**Norepinephrine**

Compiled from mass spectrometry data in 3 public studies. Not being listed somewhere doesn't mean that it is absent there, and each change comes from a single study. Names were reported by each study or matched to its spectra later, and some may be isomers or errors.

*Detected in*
* visceral white adipose tissue (Mus musculus)	1 study
* hepatopancreas (Penaeus vannamei)	1 study
* kidney (Rattus norvegicus)	1 study